== Salicortin ==

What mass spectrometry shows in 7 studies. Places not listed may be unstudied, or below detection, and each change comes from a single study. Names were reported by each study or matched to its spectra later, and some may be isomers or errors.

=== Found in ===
rhizosphere soil (microbial community with Salix matsudana)	2 studies
in vitro shoots (Populus nigra)	1 study
phloem (Populus tremula)	1 study
cambium (Populus tremula)	1 study
xylem fibers (Populus tremula)	1 study
xylem ray cells (Populus tremula)	1 study
root (Populus tremula × Populus tremuloides)	1 study
root (Populus trichocarpa)	1 study

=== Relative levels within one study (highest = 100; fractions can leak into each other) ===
Populus tremula: phloem 100, cambium 9, mature xylem 3, expanding xylem 2
Populus tremula: phloem 100, cambium 20, expanding xylem 1, mature xylem 1

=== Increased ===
roots of potted hybrid aspen (Populus tremula × P. tremuloides) plants | prolonged 150 mM NaCl vs water, lhy-10 RNAi line | 3.5× (n=4)
roots of potted hybrid aspen (Populus tremula × P. tremuloides) plants | prolonged 300 mM mannitol vs water, lhy-10 RNAi line | 2.9× (n=4)
roots of potted hybrid aspen (Populus tremula × P. tremuloides) plants | prolonged 150 mM NaCl vs water, prr7-5 RNAi line | 2.4× (n=4)
xylem sap of greenhouse-grown Populus × canescens clone INRA 717-1B4 plants | 0.4 mM vs 2.0 mM ammonium | 2.6× (n=6)
xylem sap of greenhouse-grown Populus × canescens clone INRA 717-1B4 plants | 0.4 mM vs 2.0 mM nitrate | 2.9× (n=5)

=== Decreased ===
xylem sap of greenhouse-grown Populus × canescens clone INRA 717-1B4 plants | nitrate vs ammonium, both at 8.0 mM | 2.2× (n=6)
xylem sap of greenhouse-grown Populus × canescens clone INRA 717-1B4 plants | 8.0 mM vs 2.0 mM ammonium | 2.3× (n=6)
xylem sap of greenhouse-grown Populus × canescens clone INRA 717-1B4 plants | 8.0 mM vs 2.0 mM nitrate | 3.5× (n=6)

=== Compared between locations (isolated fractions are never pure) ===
tangential cryosections of the stem wood-forming zone of mature Populus tremula trees | cambium vs phloem | 8.4× lower (n=5)
tangential cryosections of the stem wood-forming zone of mature Populus tremula trees | expanding xylem vs cambium | 3.4× lower (n=5)
Populus tremula | expanding xylem vs cambium | 11× lower (n=5)
Populus tremula | phloem vs cambium | 5.1× higher (n=5)